# TG 16:1_28:0

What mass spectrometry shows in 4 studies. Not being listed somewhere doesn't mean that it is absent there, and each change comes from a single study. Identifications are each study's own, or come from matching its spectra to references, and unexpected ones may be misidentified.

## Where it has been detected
• blood serum (Homo sapiens): 1 study
• blood plasma (Homo sapiens): 1 study
• breast cancer cell lines (Homo sapiens): 1 study
• EO771 cells (Mus musculus): 1 study

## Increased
• EDTA blood plasma of adults; 6 months after COVID-19 hospitalization vs healthy controls: 2.4x (n=28)
• EDTA blood plasma of adults; 6-month convalescence vs acute COVID-19: 1.5x (n=117)
• mouse EO771 breast cancer cells; palmitoleic acid (5 µM, 2 days) vs DMSO: 4x (n=3)